Fecal metabolites in Vogt–Koyanagi–Harada disease compared with healthy adults (HILIC, positive ion mode)

Vogt–Koyanagi–Harada disease is an autoimmune condition directed against melanocytes, causing bilateral granulomatous uveitis often with meningeal, hearing and skin involvement. Stool was collected from adults with active, untreated disease and from healthy adults, and polar metabolites were profiled by untargeted liquid chromatography–tandem mass spectrometry. Feces reflect diet and gut microbial metabolism as well as the host.

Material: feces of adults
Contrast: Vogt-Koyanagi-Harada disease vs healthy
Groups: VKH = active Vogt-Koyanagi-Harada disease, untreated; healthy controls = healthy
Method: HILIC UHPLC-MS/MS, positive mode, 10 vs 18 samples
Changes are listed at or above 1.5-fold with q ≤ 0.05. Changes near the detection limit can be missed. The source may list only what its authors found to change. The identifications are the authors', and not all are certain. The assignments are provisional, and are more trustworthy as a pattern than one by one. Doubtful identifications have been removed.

Of 7 compounds tested, none was higher and 2 lower in “VKH” than in “healthy controls”.

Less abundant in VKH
7-Methylguanine	4x, 8/10 agree, q=0.05
Lysine	2.2x, 9/10 agree, q=0.05

Both metabolites lower in patients, 7-methylguanine (a methylated purine released by nucleic acid turnover and also taken in with food) and the amino acid lysine, are common fecal constituents whose levels depend heavily on diet and gut microbes. The patients were on average about a decade older than the controls and differed in sex ratio, and diet was not controlled, so these differences may not stem from the disease itself.